== Metabolites in sham-operated mouse left ventricle (reversed-phase, positive ion mode) ==

Left ventricles were taken from male C57BL/6J mice given sham open-chest surgery, the uninjured control in an ischemia-reperfusion model. Metabolites were measured with a targeted reversed-phase panel in positive ion mode. This mode detects amino acids, choline-containing lipids and acylcarnitines well; acylcarnitines are the form in which fatty acids enter mitochondria for oxidation.

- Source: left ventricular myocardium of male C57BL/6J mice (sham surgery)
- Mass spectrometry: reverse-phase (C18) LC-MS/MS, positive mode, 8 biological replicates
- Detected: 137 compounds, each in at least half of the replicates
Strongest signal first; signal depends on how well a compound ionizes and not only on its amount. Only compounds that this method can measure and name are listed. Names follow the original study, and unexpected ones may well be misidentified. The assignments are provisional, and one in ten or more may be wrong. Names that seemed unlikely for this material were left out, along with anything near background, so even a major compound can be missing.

- Inosine
- Pipecolic acid
- LPC 18:3
- LPC 20:5
- LPC 22:6
- Glutamine
- Pro-Hyp
- Choline
- CAR 16:0;OH
- CAR 18:1
- CAR 4:0;OH
- CAR 16:0
- Proline
- Valine
- Leucine
- LPC 14:0
- Arginine
- CAR 14:2
- CAR 3:0
- LPC 16:0
- SDMA
- LPC 15:0
- 5'-Methylthioadenosine
- LPC 22:4
- PC 16:0_18:0
- LPC 18:2
- CAR 4:0
- CAR 16:1
- CAR 5:0;OH
- Phenylalanine
- Glycerophosphocholine
- LPC 18:0
- LPE 16:0
- Betaine
- CAR 18:0
- S-Adenosylmethionine
- Lys-Gly
- LPC O-18:1
- SPB 18:1;O2
- CAR 12:0
- LPC 16:1
- CAR 5:0
- CAR 14:1
- 4-Guanidinobutanoic acid
- Creatinine
- LPC 20:3
- Methionine
- Acetylglycine
- LPC 18:1
- CAR 20:4
- 5-Aminopentanoic acid
- CAR 12:1
- Riboflavin
- Thiamine
- Urea
- LPC 20:4
- LPC 20:2
- CAR 10:0
- Nicotinamide
- Histamine
- PC 18:0_20:4
- Cytosine
- CAR 8:0
- 1-Methyladenosine
- CAR 22:6
- CAR 10:1
- CAR 6:0
- CAR 2:0
- S-Lactoylglutathione
- Lysine
- Oleoyl ethanolamide
- Citric acid
- Ile-Asp
- Ile-Ser
- Cer 18:1;O2/18:0
- Guanine
- PC 16:1_18:1
- Spermidine
- Phosphocholine
- Ergothioneine
- SPB 18:0;O2
- 2-Aminobutyric acid
- Ile-His
- Dimethylarginine
- 1-Methylhistamine
- N-Acetylmethionine
- Anserine
- MG 16:0
- Putrescine
- Ethanolamine
- Lys-Val
- Ala-Lys
- Carnitine
- PC 14:0_16:0
- LPE P-18:1
- 2-Aminoadipic acid
- Leu-Asp
- Cer 18:1;O2/24:1
- Arg-Ile
- Leu-Ala
- N6,N6,N6-Trimethyllysine
- 2'-Deoxyinosine
- Lys-Ser
- Deoxyadenosine
- N-Acetylhistidine
- Biotin
- Ala-Phe
- Heme
- MG 18:1
- Ornithine
- Ile-Lys
- Homoarginine
- LPE P-18:0
- Palmitoleoyl ethanolamide
- 5-Hydroxylysine
- PC 18:0_18:0
- PE 16:0_18:2
- Leu-Leu
- Ile-Thr
- Hippuric acid
- Lys-Leu
- 2-Methylbutyrylglycine
- Lys-Ile
- MG 18:2
- Asn-Leu
- Lys-Met
- Asp-Phe
- Phe-Ala
- Ile-Gln
- Asp-Tyr
- Leu-Val
- Arg-Glu
- Ile-Met
- Met-Phe
- Leu-Phe
- Met-Gln
- Met-Tyr

Many acylcarnitines, from short to long chains, rank highly, consistent with the heart's heavy reliance on fatty acid oxidation. Lysophosphatidylcholines and choline are also prominent. The collagen-derived dipeptide Pro-Hyp is among the stronger signals.